**Ovary versus testis lipids in blue mussels (Mytilus edulis complex), positive-ion LC-MS**

Ovaries and testes of adult blue mussels were compared, with sex assigned by histology. Animals were wild or conditioned indoors at 8 °C or on a temperature ramp to 16 °C, and were sampled over 80 days at several maturation stages. Each sex is pooled across all these conditions. Total lipid was analysed by reversed-phase LC-MS in positive-ion mode, which detects neutral storage lipids such as triacylglycerols well.

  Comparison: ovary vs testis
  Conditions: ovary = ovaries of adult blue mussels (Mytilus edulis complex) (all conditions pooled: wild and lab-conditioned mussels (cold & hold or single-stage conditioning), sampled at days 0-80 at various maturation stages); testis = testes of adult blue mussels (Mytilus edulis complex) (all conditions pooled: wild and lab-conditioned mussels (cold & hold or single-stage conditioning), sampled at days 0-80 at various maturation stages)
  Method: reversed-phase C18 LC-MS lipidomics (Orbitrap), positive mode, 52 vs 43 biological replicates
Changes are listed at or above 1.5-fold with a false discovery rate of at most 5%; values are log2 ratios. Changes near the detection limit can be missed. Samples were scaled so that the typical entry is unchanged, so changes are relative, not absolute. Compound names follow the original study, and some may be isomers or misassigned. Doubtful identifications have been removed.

Of 351 compounds tested, 118 were higher and 46 lower in “ovary” than in “testis”.

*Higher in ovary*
TG 47:4: +5.2, q=3e-24; TG 46:4: +5.1, q=2e-17; TG 49:6: +4.4, q=7e-27; TG 53:10: +4.0, q=6e-27; Cer 32:1: +4.0, q=1e-18; TG O-52:3: +3.9, q=2e-22; TG 50:5: +3.9, q=1e-28; TG 50:6: +3.6, q=1e-25; TG O-55:4: +3.6, q=2e-19; TG 46:3: +3.5, q=2e-25; TG O-50:2: +3.5, q=9e-15; TG 50:3: +3.5, q=3e-28; TG 47:3: +3.5, q=2e-25; TG 49:5: +3.2, q=1e-23; TG O-50:1: +3.1, q=1e-18; TG 52:7: +3.1, q=5e-24; TG 55:11: +3.1, q=3e-19; TG 52:1: +3.1, q=1e-30; TG 51:7: +3.0, q=4e-22; TG 51:8: +3.0, q=2e-18; TG 49:4: +3.0, q=4e-25; TG 48:2: +2.9, q=2e-25; TG O-52:1: +2.8, q=5e-22.
TG 56:12: +2.8, q=2e-15; TG 53:9: +2.7, q=1e-20; TG O-54:3: +2.7, q=9e-23; TG 48:1: +2.6, q=2e-27; TG 52:3: +2.5, q=2e-25; TG 50:2: +2.5, q=1e-26; TG 46:1: +2.5, q=5e-25; TG 56:9: +2.5, q=9e-20; TG O-52:2: +2.5, q=3e-20; TG 54:10: +2.5, q=3e-18; TG 44:2: +2.5, q=2e-11; TG 49:3: +2.4, q=2e-25; TG 48:6: +2.4, q=3e-22; TG 56:4: +2.4, q=4e-21; TG 54:9: +2.4, q=1e-21; Cer 34:2: +2.3, q=1e-15; PC O-42:3: +2.3, q=8e-18; PC O-38:1 or PC P-38:0: +2.3, q=1e-20; TG O-56:4: +2.3, q=1e-20; TG 50:1: +2.2, q=2e-27; TG 52:2: +2.2, q=1e-25; PC O-40:2 or PC P-40:1: +2.2, q=6e-21; TG O-58:6: +2.2, q=3e-15.
TG 52:6: +2.1, q=4e-21; Cer 34:3: +2.1, q=2e-20; TG O-58:4: +2.0, q=1e-15; TG O-56:5: +2.0, q=7e-19; TG 55:5: +2.0, q=2e-16; TG 51:5: +2.0, q=2e-23; TG 52:5: +2.0, q=7e-22; TG 44:1: +2.0, q=6e-16; TG 54:3: +2.0, q=2e-25; TG 54:6: +2.0, q=2e-21; TG 58:6: +1.9, q=2e-15; TG 53:6: +1.9, q=1e-20; TG 57:12: +1.8, q=1e-12; TG 55:1: +1.8, q=1e-17; TG 53:3: +1.8, q=8e-21; TG O-58:5: +1.8, q=4e-14; TG 55:3: +1.8, q=1e-19; TG 53:1: +1.8, q=1e-20; TG O-56:6: +1.8, q=3e-16; PC O-39:2 or PC P-39:1: +1.7, q=4e-18; TG O-56:8: +1.7, q=1e-13; TG 51:1: +1.7, q=7e-23; TG 56:3: +1.7, q=1e-18.
PC O-38:2 or PC P-38:1: +1.7, q=4e-20; TG 54:1: +1.7, q=1e-19; TG 53:8: +1.6, q=2e-16; TG 47:1: +1.6, q=1e-19; TG 56:6: +1.6, q=1e-17; TG 56:2: +1.6, q=6e-17; TG O-58:9: +1.5, q=3e-12; PC O-42:4: +1.5, q=8e-13; TG 56:7: +1.5, q=4e-16; PC O-39:3: +1.5, q=3e-16; TG 49:1: +1.5, q=2e-21; TG 55:7: +1.5, q=2e-18; TG O-54:6: +1.4, q=4e-17; TG O-55:5: +1.4, q=7e-10; TG 57:4: +1.3, q=1e-13; TG 61:6: +1.2, q=8e-08; TG O-55:6: +1.1, q=8e-08; TG 45:2: +1.1, q=0.0001; TG 56:1: +1.1, q=3e-11; Cer 36:3: +1.1, q=2e-07; TG 57:7: +1.1, q=7e-11; TG O-60:6: +1.1, q=5e-06; TG 45:1: +1.1, q=6e-08.
TG 58:4: +1.1, q=1e-11; TG 58:3: +1.1, q=2e-10; TG 60:11: +1.0, q=8e-09; TG 61:14: +1.0, q=3e-07; TG 48:0: +1.0, q=6e-13; TG 60:7: +1.0, q=3e-08; TG O-58:8: +0.9, q=4e-09; TG 44:0: +0.9, q=9e-07; TG 66:7: +0.9, q=5e-06; TG 58:7: +0.9, q=1e-09; PC O-30:1: +0.9, q=2e-05; TG 59:5: +0.9, q=2e-08; TG 46:0: +0.9, q=6e-09; TG O-58:10: +0.9, q=1e-05; TG 57:8: +0.9, q=6e-09; TG 58:11: +0.8, q=5e-10; PC O-36:1 or PC P-36:0: +0.8, q=6e-08; TG O-58:7: +0.8, q=1e-08; TG 58:2: +0.7, q=1e-08; Cer 35:2: +0.7, q=0.0002; TG 58:10: +0.7, q=3e-08; TG 58:8: +0.7, q=3e-07; TG 66:8: +0.7, q=5e-06.
PC O-40:4 or PC P-40:3: +0.6, q=2e-05; TG 59:4: +0.6, q=5e-06; PI 40:7: +0.6, q=0.002.

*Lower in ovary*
PE 42:7: -4.7, q=5e-30; PS 42:7: -4.4, q=2e-30; CL 88:20: -3.8, q=3e-21; PS 39:6: -3.8, q=1e-30; PE 36:3: -3.8, q=1e-27; PS 40:5: -3.7, q=1e-30; PE 40:9: -3.6, q=1e-19; PE 37:5: -3.5, q=1e-30; PE 38:4: -3.3, q=1e-30; PE 39:6: -3.3, q=1e-30; PE 36:4: -3.2, q=1e-30; CAEP 34:2: -3.0, q=1e-30; PS 40:6: -2.9, q=1e-30; CL 82:19: -2.9, q=2e-25; PE 40:7: -2.7, q=1e-23; CL 84:19: -2.7, q=6e-14; PE 36:5: -2.6, q=1e-30; PS O-38:6 or PS P-38:5: -2.6, q=1e-30; CAEP 35:1: -2.3, q=1e-30; PE 35:5: -2.1, q=1e-27; PS 38:6: -1.8, q=1e-30.
CAEP 36:2: -1.7, q=1e-30; CAEP 34:1: -1.7, q=1e-30; PS 38:5: -1.7, q=1e-30; CL 88:24: -1.5, q=3e-30; PE 36:2: -1.4, q=9e-29; PS 40:7: -1.2, q=3e-30; PC 40:6: -1.2, q=1e-30; PC 42:7: -1.2, q=2e-29; CAEP 33:2: -1.2, q=1e-30; PS O-40:7 or PS P-40:6: -1.1, q=1e-30; CAEP 33:1: -1.1, q=3e-30; PC 40:5: -1.1, q=5e-30; PC 36:4: -1.0, q=2e-29; LPC 20:4: -1.0, q=8e-08; PC 38:5: -1.0, q=6e-30; PC 40:7: -1.0, q=4e-28; PC 37:5: -1.0, q=2e-29; CAEP 36:3: -1.0, q=1e-30; PE O-40:8 or PE P-40:7: -0.9, q=1e-27; PC 38:6: -0.8, q=2e-29; PE O-36:5 or PE P-36:4: -0.8, q=1e-25.
PC 42:6: -0.7, q=3e-28; PS O-40:6 or PS P-40:5: -0.7, q=3e-29; PC 39:7: -0.7, q=7e-24; PC 36:5: -0.6, q=1e-25.

Ovaries hold much more triacylglycerol and ether-linked triradylglycerol (TG O-), the yolk reserves of oocytes. Testes are richer in membrane lipids: diacyl PE, PS, cardiolipins and the mollusc phosphonosphingolipids CAEP. The overall lipid signal is higher in ovaries, reflecting their yolk lipid load.